== SE 29:1_18:3 ==

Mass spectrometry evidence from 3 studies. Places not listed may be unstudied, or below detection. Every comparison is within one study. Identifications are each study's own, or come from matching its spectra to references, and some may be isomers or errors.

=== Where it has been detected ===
* root (Arabidopsis thaliana); 2 studies
* shoot (Arabidopsis thaliana); 2 studies
* seed (Arabidopsis thaliana); 1 study

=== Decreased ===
* shoots of 14-day-old Arabidopsis thaliana seedlings grown in vitro; 30 ng/ml tunicamycin vs 0.003% DMSO mock, ire1a ire1b double mutant: 1.6-fold (n=6)